Title: Lipids detected in human WHO grade I meningioma tissue by positive-mode LC-MS

Meningiomas are tumours of the membranes covering the brain and spinal cord. The World Health Organization grades them as benign (grade I), atypical (grade II) or anaplastic (grade III). These are surgically removed grade I tumours, flash-frozen at resection and banked, profiled by reversed-phase liquid chromatography–high-resolution mass spectrometry in positive ion mode, which favours neutral lipids such as triglycerides and cholesteryl esters.

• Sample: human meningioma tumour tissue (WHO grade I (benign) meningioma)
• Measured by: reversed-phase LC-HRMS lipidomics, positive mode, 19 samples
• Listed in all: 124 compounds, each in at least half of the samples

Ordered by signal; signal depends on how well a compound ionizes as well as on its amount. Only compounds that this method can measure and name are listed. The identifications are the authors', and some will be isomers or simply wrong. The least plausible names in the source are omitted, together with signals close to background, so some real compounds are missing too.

1. PC 16:0_18:1
2. PC 16:0_18:2
3. PC 16:0_20:4
4. PC 18:0_18:2
5. PC 16:0_16:0
6. PC 18:0_20:4
7. PC 18:0_18:1
8. SM 18:1;O2/16:0
9. PC 16:0_20:3
10. PE 18:0_20:4
11. TG 16:0_18:1_18:1
12. PE P-16:0/20:4
13. TG 16:0_18:1_18:2
14. PC 16:0_16:1
15. SM 18:1;O2/18:0
16. SM 18:1;O2/22:0
17. SM 18:1;O2/24:0
18. PC 18:1_20:4
19. PE 16:0_18:1
20. TG 16:0_16:0_18:1
21. PC 18:0_20:3
22. TG 16:0_16:1_18:1
23. PC 14:0_16:0
24. PC 16:0_18:0
25. TG 16:1_18:1_18:2
26. SM 18:1;O2/20:0
27. PS 18:0_18:1
28. PE P-18:0/18:1
29. PE 18:1_18:1
30. PI 38:4
31. PE P-18:1/18:1
32. TG 16:0_18:0_18:1
33. PE 16:0_20:4
34. PE 18:1_20:4
35. SM 18:1;O2/22:1
36. PE P-16:0/22:6
37. TG 18:1_18:2_18:2
38. CE 18:2
39. Cer 18:1;O2/24:1
40. TG 16:0_16:1_18:2
41. PC 16:0_22:6
42. PC O-16:0/16:0
43. PC 18:2_18:2
44. TG 14:0_16:0_18:1
45. TG 16:0_18:1_20:4
46. PE P-16:0/18:2
47. PC 18:0_22:6
48. Cer 18:1;O2/16:0
49. PE P-18:0/22:6
50. PE P-18:0/22:4
51. LPC 18:1
52. PE 18:1_18:2
53. LPC 16:0
54. PE 18:0_20:3
55. CE 20:4
56. PE 18:0_22:5
57. PE 18:0_22:6
58. Cer 18:1;O2/24:0
59. DG 18:0_20:4
60. PE 18:0_22:4
61. PE 16:0_22:6
62. PS 16:0_18:1
63. LPC 18:0
64. DG 16:0_18:2
65. Cer 18:1;O2/22:0
66. PI 38:3
67. PE P-18:1/22:6
68. LPC 20:4
69. PS 18:0_18:2
70. LPC 18:2
71. LPE 20:4
72. PE P-18:0/22:5
73. CAR 16:0
74. PE P-18:1/22:5
75. DG 16:0_18:1
76. Cer 18:1;O2/18:0
77. PS 18:0_20:3
78. LPE 18:1
79. DG 16:0_20:4
80. PI 36:4
81. PS 18:0_22:6
82. PI 36:2
83. PG 18:1_18:2
84. Coenzyme Q10
85. CE 18:1
86. PI 38:5
87. CL 36:3_36:4
88. PE 18:1_22:6
89. PS 18:0_22:4
90. DG 18:1_20:4
91. CE 20:3
92. CL 36:4_36:4
93. CL 36:3_36:3
94. PI 36:1
95. PI 34:1
96. CE 22:6
97. DG 18:1_18:2
98. Cer 18:1;O2/20:0
99. PI 38:6
100. PS 40:5
101. Cer 18:1;O2/23:0
102. PE 16:0_18:0
103. LPC 20:3
104. LPE 16:0
105. PG 16:0_18:2 — seen in 18 of 19
106. PG 18:1_18:1
107. BMP 18:1_22:6
108. LPC 16:1
109. CL 36:2_36:3
110. Hex2Cer 18:1;O2/16:0
111. DG 18:2_18:2
112. DG 16:0_16:1
113. LPE 22:6
114. LPE 18:2
115. Cholesterol
116. CAR 5:0
117. LPC 15:0
118. LPC 22:6
119. LPC O-16:0
120. CAR 12:0
121. CL 36:2_36:2 — seen in 18 of 19
122. CE 16:0
123. LPC 14:0
124. CE 18:0 — seen in 14 of 19

Phosphatidylcholines lead the list, with PC 16:0_18:1 well ahead, followed by sphingomyelins and arachidonate-containing PE, including the plasmalogen PE P-16:0/20:4. Triglycerides are also prominent, while cholesteryl esters are minor. Resected tumour tissue carries some blood, which can contribute part of the lipid signal.